**Lipid species detected in human vastus lateralis muscle biopsies by reverse-phase LC-MS (negative mode)**

Vastus lateralis biopsies came from young and older adults of differing fitness, collected fasted before and right after an hour of cycling at half of maximal workload. Lipids from freeze-dried muscle were separated by reverse-phase chromatography and detected in negative ion mode, which suits free fatty acids and acidic phospholipids. The names reported across all biopsies are listed, without amounts.

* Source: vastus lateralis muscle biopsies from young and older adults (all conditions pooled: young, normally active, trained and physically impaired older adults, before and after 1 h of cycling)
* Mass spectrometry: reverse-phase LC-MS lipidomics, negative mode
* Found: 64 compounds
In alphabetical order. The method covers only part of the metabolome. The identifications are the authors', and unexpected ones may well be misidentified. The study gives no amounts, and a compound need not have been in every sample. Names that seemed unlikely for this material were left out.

* Arachidic acid
* FA 16:1
* FA 18:1
* FA 18:2
* FA 18:3
* FA 20:1
* FA 20:2
* FA 20:3
* FA 20:4
* FA 20:5
* FA 22:4
* FA 22:5
* FA 22:6
* Heptadecanoic acid
* LPE 16:0
* LPE 18:0
* LPE 18:1
* LPE 18:2
* LPE 20:4
* LPE 22:5
* LPE 22:6
* LPE P-16:0
* LPE P-18:0
* LPE P-18:1
* LPI 20:4
* Myristic acid
* Palmitic acid
* PE P-30:1
* PE P-32:0
* PE P-32:1
* PE P-34:0
* PE P-34:1
* PE P-34:2
* PE P-36:0
* PE P-36:1
* PE P-36:2
* PE P-36:3
* PE P-36:4
* PE P-36:5
* PE P-38:1
* PE P-38:2
* PE P-38:3
* PE P-38:4
* PE P-38:5
* PE P-38:6
* PE P-40:4
* PE P-40:5
* PE P-40:6
* PE P-40:7
* Pentadecanoic acid
* PS 34:0
* PS 34:1
* PS 34:2
* PS 36:1
* PS 36:2
* PS 36:4
* PS 38:3
* PS 38:4
* PS 38:5
* PS 38:6
* PS 40:4
* PS 40:5
* PS 40:6
* Stearic acid

The list combines free fatty acids, from saturated chains such as palmitic and stearic acid to polyunsaturated ones such as arachidonic (20:4) and docosahexaenoic (22:6) acid, with phosphatidylserines and a long series of ethanolamine plasmalogens. Free fatty acids in tissue extracts can partly come from lipid breakdown during handling.